Metabolites in cell-free keratinocyte medium incubated with live Gardnerella vaginalis

Gardnerella vaginalis is an anaerobe that becomes abundant in bacterial vaginosis and in Lactobacillus-poor vaginal communities. Here serum-free keratinocyte medium without epithelial cells was incubated with live G. vaginalis for 24 hours. This shows what the bacterium alone contributes to, or takes from, the medium.

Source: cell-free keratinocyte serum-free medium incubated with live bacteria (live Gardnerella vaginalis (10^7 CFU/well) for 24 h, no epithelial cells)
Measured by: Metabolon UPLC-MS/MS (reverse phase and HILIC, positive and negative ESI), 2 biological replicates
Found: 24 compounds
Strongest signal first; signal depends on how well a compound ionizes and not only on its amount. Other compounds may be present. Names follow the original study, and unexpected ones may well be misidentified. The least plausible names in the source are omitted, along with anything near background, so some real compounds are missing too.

N-Acetylglutamic acid; Nicotinic acid; 2-Hydroxy-3-methylbutyric acid; Butyric acid or Isobutyric acid; Dihydroorotic acid; 2-Hydroxyisocaproic acid; 2,4-Dihydroxybutanoic acid; N-Acetylaspartic acid; Deoxyuridine; N-Acetylproline; Azelaic acid; CAR 4:0;OH; 4-Acetamidobutanoic acid; 3-Aminoisobutyric acid; Imidazoleacetic acid; Pyridoxamine; 4-Hydroxyphenylpyruvic acid; 3-Hydroxyadipic acid; Guanine; Pantoic acid; Galactonic acid; Trimethylamine N-oxide; Cysteinesulfinic acid; 2-Hydroxy-3-methylpentanoic acid.

Branched-chain hydroxy acids, including 2-hydroxy-3-methylbutyric and 2-hydroxyisocaproic acid, appear near the top alongside N-acetylated amino acids.